# 5-Caffeoylquinic acid

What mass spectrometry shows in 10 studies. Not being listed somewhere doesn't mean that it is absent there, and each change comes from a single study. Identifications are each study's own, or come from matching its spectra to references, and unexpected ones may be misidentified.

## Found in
fruit and vegetable juice (Malus domestica with Brassica oleracea with Rubus fruticosus with Citrus aurantiifolia with Zingiber officinale) | 2 studies
leaf (Triticum aestivum) | 2 studies
leaf (Achyrocline satureioides) | 1 study
leaf (Ageratum conyzoides) | 1 study
hindgut (Apis mellifera) | 1 study
leaf (Baccharis albilanosa) | 1 study
shoot (Brassica napus) | 1 study
leaf (Camellia sinensis) | 1 study
leaf (Chronopappus bifrons) | 1 study
leaf (Chuquiraga spinosa) | 1 study
leaf (Cynara scolymus) | 1 study
leaf (Dasyphyllum brasiliense) | 1 study
leaf (Eremanthus capitatus) | 1 study
leaf (Heterocoma gracilis) | 1 study
leaf (Lychnophora salicifolia) | 1 study
in vitro shoots (Populus nigra) | 1 study
shoot (Secale cereale) | 1 study
leaf (Vernonanthura beyrichii) | 1 study
leaf (Vernonanthura phosphorica) | 1 study